== Lipids of colorectal tumour tissue from non-obese human patients (positive- and negative-ion LC-MS) ==

Colorectal tumours resected from patients without obesity were rinsed, snap-frozen and extracted with chloroform–methanol. The lipid extracts were then analysed by reverse-phase LC-MS in both ion modes. The study links obesity, and visceral fat especially, to worse colorectal cancer outcomes, and these samples represent the non-obese side of that comparison.

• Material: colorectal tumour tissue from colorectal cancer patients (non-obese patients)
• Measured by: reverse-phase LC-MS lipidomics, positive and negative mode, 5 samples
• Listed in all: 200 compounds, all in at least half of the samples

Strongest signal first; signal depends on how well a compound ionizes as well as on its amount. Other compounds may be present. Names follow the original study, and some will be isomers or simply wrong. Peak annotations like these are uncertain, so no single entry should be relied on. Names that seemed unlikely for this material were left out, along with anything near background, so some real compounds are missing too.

• PC O-34:1
• SM 18:1;O2/24:0
• PC 34:0
• PC 34:3
• PE P-18:0_20:4
• PE P-16:0_20:4
• Coenzyme Q10
• PC O-32:0
• PE P-16:0_18:1
• PC 35:1
• PC O-36:4
• PE P-18:0_18:1
• PC O-34:3
• SM 18:2;O2/24:1
• PC 32:2
• PC 40:7
• PC O-36:3
• PC O-38:5
• PE P-18:0_18:2
• PC O-32:1
• PC O-34:0
• Cer 18:1;O2/16:0
• PC 16:1_18:1
• Cer 18:0;O2/24:0
• PC 40:6
• PE P-16:0_22:6
• SM 18:1;O2/16:1
• PC 18:0_18:2
• PE P-16:0_22:4
• CAR 16:0
• HexCer 18:1;O2/24:0;O
• PC 18:0_18:1
• CAR 18:0
• PE P-16:0_18:2
• PC O-38:2
• Cer 18:0;O2/22:0
• PC 40:5
• SM 32:1;O2
• PC 16:0_16:0
• SM 38:1;O2
• PC 16:0_20:3
• TG 16:0_16:1_18:0
• PC 36:5
• PC O-16:1_18:0
• PC O-38:4
• TG 16:0_18:0_20:4
• TG 18:1_18:2_20:2
• PG 16:0_18:1
• TG 16:0_16:0_16:0
• PC 16:0_20:4
• PE 18:0_22:6
• SM 34:0;O2
• PE 18:2_18:2
• HexCer 18:1;O2/16:0;O
• PC 36:0
• PC O-36:0
• PE P-16:0_20:3
• SM 36:0;O2
• DG 18:0_20:4
• TG 18:1_18:1_22:6
• Cer 18:1;O2/22:0
• SM 41:0;O2
• PE O-18:0_18:1
• PE 16:0_22:6
• PE P-18:1_22:6
• Hex2Cer 18:1;O2/24:1
• PE P-18:1_18:2
• SPB 18:1;O2
• DG 16:0_18:2
• Cer 18:0;O2/16:0
• Cer 18:0;O2/18:0
• PC 35:4
• TG 18:1_18:2_20:3
• HexCer 18:1;O2/24:1
• PC 18:0_20:4
• PC 14:0_18:1
• PE P-16:0_16:1
• Hex3Cer 18:1;O2/16:0
• PE 18:0_22:5
• SM 32:0;O2
• Hex2Cer 18:1;O2/16:0
• PC O-16:0_18:2
• Cer 18:1;O2/20:0
• CAR 14:0
• PC 18:1_20:4
• PC O-36:6
• TG 16:0_18:1_22:6
• PE 18:1_22:6
• PI 18:0_18:2
• PE P-16:0_20:5
• BMP 18:1_18:1
• SM 36:2;O2
• PC 16:0_22:6
• SM 39:1;O2
• PC 14:0_16:0
• SM 40:2;O2
• PC 38:3
• HexCer 18:1;O2/22:0
• Hex3Cer 18:1;O2/24:1
• PG 18:0_18:1
• Cer 18:1;O2/18:0
• SPB 18:0;O2
• PC 34:4
• TG 18:2_18:2_18:3
• PC O-18:0_18:1
• PC 18:2_20:4
• SM 41:2;O2
• TG 18:1_18:2_20:4
• Cer 18:0;O2/20:0
• HexCer 18:1;O2/23:0
• PC 15:0_18:2
• PC 16:0_22:4
• Hex3Cer 18:1;O2/24:0
• SM 33:0;O2
• PI 18:0_20:4
• PC O-16:1_20:4
• PE 16:0_16:0
• CE 18:1
• Cer 18:1;O2/14:0
• CE 18:2
• Hex2Cer 18:1;O2/22:0
• HexCer 18:1;O2/24:0
• PC O-18:1_18:1
• PC 18:1_22:6
• CE 20:4
• PC 15:0_16:0
• HexCer 18:1;O2/16:0
• PC O-34:4
• PC 17:0_18:2
• LPC 20:5
• DG 16:0_20:4
• PC 16:0_17:0
• LPC 22:5
• TG 18:1_18:1_20:2
• PS 18:0_22:4
• PC O-18:0_20:4
• PS 18:0_20:4
• PC 18:0_22:6
• PC 18:0_22:4
• BMP 18:1_18:2
• PC 14:0_16:1
• PC 16:0_18:3
• PG 18:1_18:2
• PI 18:0_22:6
• PC 17:0_18:1
• PG 18:2_18:2
• CE 20:3
• LPE 16:1
• TG 18:2_18:2_18:2
• CAR 18:1
• TG 16:0_18:1_18:2
• PC O-18:1_20:4
• CE 22:6
• SM 33:1;O2
• TG 16:1_18:2_18:2
• PC 18:0_20:5
• TG 12:0_14:0_16:0
• PC O-16:0_16:1
• PC 14:0_14:0
• PI 16:0_18:1
• LPE 22:6
• PI 18:1_20:3
• PC O-38:1
• CAR 16:1
• PC 17:0_20:4
• PC O-38:7
• CAR 12:0
• LPC 20:3
• DG 18:2_18:2
• GM3 34:1;O2
• PC O-16:1_20:3
• HexCer 18:1;O2/20:0
• PI 16:0_22:6
• LPC 22:6
• PC 16:1_22:6
• PC 18:1_18:2
• HexCer 18:1;O2/18:0
• PC O-18:0_22:5
• PC 18:0_22:5
• Hex2Cer 18:1;O2/18:0; found in 4 of 5
• SHexCer 18:1;O2/24:0
• CE 16:0
• PC 18:1_22:5
• TG 18:0_18:0_18:2
• PC O-18:0_22:6
• TG 16:0_16:1_18:2
• SM 38:2;O2
• PC O-18:0_20:3
• PC O-38:3
• CE 18:0
• CAR 10:0; found in 4 of 5
• CE 20:5
• PI 38:6
• Cer 18:1;O2/18:1; found in 3 of 5
• CAR 6:0
• HexCer 40:2;O2
• CE 16:1
• CE 18:3; found in 3 of 5
• MG 18:1
• MG 18:0

Choline phospholipids, many of them ether-linked (PC O-) species, dominate the top of the list. Sphingomyelins, ethanolamine plasmalogens (PE P-) and ceramides follow, which fits cell membranes. Coenzyme Q10 of the mitochondrial electron transport chain ranks high, and long-chain acylcarnitines (16:0, 18:0) from mitochondrial fatty-acid uptake are also detected. Resected tumour tissue includes stroma and possibly some adjacent fat, which may contribute triglycerides.